Metabolites in Knautia arvensis fine roots from a grassland biodiversity experiment

Fine roots of field scabious (Knautia arvensis) were dug from soil cores in a grassland biodiversity experiment, washed and extracted with aqueous methanol. Extracts were analysed by reversed-phase liquid chromatography–mass spectrometry in positive mode, and compound names come from automated annotation of fragmentation spectra.

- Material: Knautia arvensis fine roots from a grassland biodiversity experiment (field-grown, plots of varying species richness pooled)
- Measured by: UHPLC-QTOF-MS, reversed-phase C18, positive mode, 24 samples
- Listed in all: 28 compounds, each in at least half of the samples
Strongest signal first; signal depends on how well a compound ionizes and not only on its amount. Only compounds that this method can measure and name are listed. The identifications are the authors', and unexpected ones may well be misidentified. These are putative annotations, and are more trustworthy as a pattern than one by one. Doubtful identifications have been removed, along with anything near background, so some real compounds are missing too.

1. 4,5-Dicaffeoylquinic acid
2. Oleanolic acid
3. Kaempferol 3-O-rutinoside
4. Glutamine
5. Glutamic acid
6. LPE 18:2
7. Adenine
8. Coniferyl alcohol
9. Vanillic acid
10. LPC 16:0
11. 3-O-Feruloylquinic acid
12. LPE 16:0
13. LPE 18:3
14. Pantothenic acid
15. Arginine
16. Asparagine
17. LPC 18:3
18. 13-HOTrE
19. LPE 18:1
20. Aspartic acid
21. LPE 18:0
22. Tyrosine
23. Vanillin
24. Phenylacetic acid
25. Sinapic acid
26. gamma-Glu-Leu
27. Roseoside
28. Pyridoxine

The profile is led by 4,5-dicaffeoylquinic acid, with oleanolic acid second. Smaller phenolics such as vanillic acid, coniferyl alcohol, 3-O-feruloylquinic acid and sinapic acid come from the phenylpropanoid pathway.